## Small molecules in feces of control male C57BL/6J mice, negative-ion LC-MS

Feces were collected from male C57BL/6J mice given a PBS vehicle, serving as the normal control in a study of rivaroxaban-associated colonic bleeding and a probiotic treatment. Rivaroxaban is an oral factor Xa inhibitor anticoagulant. The fecal metabolome mixes host-derived, diet-derived and gut microbe-derived compounds. Features were detected by untargeted reversed-phase LC-MS in negative ion mode and annotated only putatively, from accurate mass and MS/MS matching.

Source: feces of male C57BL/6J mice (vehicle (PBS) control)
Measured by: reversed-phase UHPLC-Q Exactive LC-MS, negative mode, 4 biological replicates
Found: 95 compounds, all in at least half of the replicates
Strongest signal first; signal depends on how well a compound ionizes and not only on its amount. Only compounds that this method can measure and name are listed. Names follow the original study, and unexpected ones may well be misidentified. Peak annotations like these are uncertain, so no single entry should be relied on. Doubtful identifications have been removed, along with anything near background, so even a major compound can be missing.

Phenyllactic acid
Deoxycholic acid
Hydrocinnamic acid
Cholic acid
Oleic acid
Pentadecanoic acid
Pantothenic acid
Myristic acid
Ferulic acid
Palmitic acid
Sulfate
Dihydroferulic acid
Taurine
Kynurenic acid
Isoleucine
Hypoxanthine
Suberic acid
Pyroglutamic acid
Deoxyguanosine
2-Hydroxyglutaric acid
Glutaric acid
Tryptophan
Glyceric acid
Thymidine
Daidzein 7-O-glucuronide
Benzoic acid
3-Hydroxybenzoic acid
N-Acetylaspartic acid
Lysine
FA 20:4
12,13-DiHOME
Alanine
Glycolic acid
Uric acid
Phenylacetic acid
Isovalerylglycine
3-Hydroxyisovaleric acid
Taurocholic acid
Uridine
Tauro-beta-muricholic acid
Rhamnose
3-Hydroxy-3-methylglutaric acid
Proline
Isobutyrylglycine
4-Hydroxycinnamic acid
Aspartic acid
2-Isopropylmalic acid
LPE 16:1
Acetylglycine
LPI 16:0
N-Acetylalanine
Pseudouridine
Indoxyl sulfate
Malic acid
Guanosine
Hippuric acid
4-Acetamidobutanoic acid
Genistein
LPE 16:0
2-Oxoglutaric acid
Glutamine
3,4-Dihydroxyphenylacetic acid
Serine
Hydroxyphenyllactic acid
alpha-Linolenic acid
Glycine
Indole-3-propionic acid
Phenylacetylglycine
Deoxyuridine
Kynurenine
Phenylpropionylglycine
Histidine
Xanthosine
Adenine
Val-Asp
Leu-Val
Butyrylglycine
Methionine sulfoxide
Arginine
Val-Val
Ala-Ala
2-Methylbutyric acid
Isocitric acid
FAD
Asp-Phe
Phe-Val
Val-Phe
N-Acetylneuraminic acid
Ala-Tyr
2-Oxoadipic acid
Ala-Phe
Malonic acid
Diaminopimelic acid
Desaminotyrosine
Daidzein

Microbial products rank high: phenyllactic and hydrocinnamic acid, which gut bacteria form from aromatic amino acids, and deoxycholic acid, a secondary bile acid made by bacterial 7α-dehydroxylation of cholic acid, which also ranks near the top. Plant compounds from the chow, such as ferulic acid, are also prominent, and a glucuronide of the soy isoflavone daidzein is detected. Identities are putative.